# Polar metabolites of the entorhinal cortex in aged male APOE3/3 targeted-replacement mice, negative ion mode

The entorhinal cortex was dissected from aged male mice whose mouse Apoe gene has been replaced by the human APOE3 allele, the common variant that carries no added Alzheimer's risk. These mice do not develop plaques or tangles. The region was snap-frozen, and aqueous-phase metabolites were measured by hydrophilic LC-MS in negative ion mode against a library of authentic standards.

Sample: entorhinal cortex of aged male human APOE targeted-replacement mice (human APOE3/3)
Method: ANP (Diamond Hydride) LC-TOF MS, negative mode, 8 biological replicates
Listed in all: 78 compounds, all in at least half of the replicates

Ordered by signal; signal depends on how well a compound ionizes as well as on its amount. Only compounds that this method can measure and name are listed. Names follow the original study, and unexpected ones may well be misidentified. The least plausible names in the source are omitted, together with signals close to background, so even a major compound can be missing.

N-Acetylaspartic acid
Lactic acid
Taurine
Ascorbic acid
Glutamic acid
Pyruvic acid
Stearic acid
Glutamine
myo-Inositol
Alanine: seen in 7 of 8
Citric acid
Malic acid
Aspartic acid
Inosine
Palmitic acid
Fumaric acid: seen in 7 of 8
UDP-N-acetylgalactosamine: seen in 7 of 8
AMP
UDP-glucose: seen in 7 of 8
NAD+
Pantothenic acid
Oleic acid
Glycine
Creatine
Myristic acid
Glutathione disulfide
Succinic acid: seen in 7 of 8
Hypoxanthine
NADH
ADP
Glutathione
Serine
UMP
N-Acetylneuraminic acid
Uridine
Phenylalanine
Phosphoenolpyruvic acid
Threonine
Valine
ADP-ribose
Phosphoethanolamine
3-Phosphoglyceric acid
Proline
Arachidonic acid
Methionine
Leucine
Xanthine: seen in 7 of 8
Guanosine
GMP
GDP
Palmitoleic acid
Adenosine
Adenine: seen in 7 of 8
2-Aminoadipic acid
3-Hydroxybutyric acid
IMP
UDP-glucuronic acid: seen in 7 of 8
Isoleucine
FAD
ATP
Docosahexaenoic acid
Homovanillic acid
Cytidine
LPE 18:0
Glucose 6-phosphate
Fructose 6-phosphate
Histidine
Serotonin
CMP
5'-Methylthioadenosine
Carnosine
S-Adenosylhomocysteine
GTP
UDP
NADP+
Glycerol 3-phosphate
CDP-choline: seen in 7 of 8
alpha-Tocopherol

N-acetylaspartate, a metabolite made mainly by neurons, leads the list, followed by lactate, taurine, ascorbate and glutamate, as expected for brain tissue. AMP and ADP are well above ATP, and lactate is high, which fits the rapid breakdown of energy metabolites between death and freezing. Signal in this method also depends on how well each compound ionizes, so ranks are only a rough guide to concentration.